**Metabolites annotated in serum of germ-free mice colonized with faecal microbiota from caesarean-born or vaginally born infants**

Germ-free male mice were colonized with faecal microbiota from one-month-old infants delivered either by caesarean section or vaginally. They were then fed a high-fat diet, with or without added human milk oligosaccharides. The study asks whether delivery-mode-related differences in the gut microbiota promote obesity and metabolic disease. Serum was taken after a six-hour fast and profiled by reverse-phase liquid chromatography-mass spectrometry in positive ion mode.

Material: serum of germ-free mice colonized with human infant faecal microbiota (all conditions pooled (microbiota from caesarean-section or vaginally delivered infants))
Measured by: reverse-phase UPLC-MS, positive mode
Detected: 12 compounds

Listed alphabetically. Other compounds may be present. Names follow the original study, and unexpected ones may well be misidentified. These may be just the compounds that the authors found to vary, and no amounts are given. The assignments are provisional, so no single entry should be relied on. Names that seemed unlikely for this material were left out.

Arginine
CAR 4:0
CAR 5:0
Corticosterone
Creatine
Daidzein
LPC 18:0
PC 14:0_18:0
Phenylalanine
Proline
Trigonelline
Tyrosine

These names were assigned only to features that differed between the microbiota groups, so they are a small selection of markers, not an inventory of serum. Daidzein, a soy isoflavone, and trigonelline most likely come from the diet, possibly after processing by gut microbes. Corticosterone is the main glucocorticoid in rodents, and CAR 4:0 and CAR 5:0 are short-chain acylcarnitines that reflect fatty acid and branched-chain amino acid breakdown.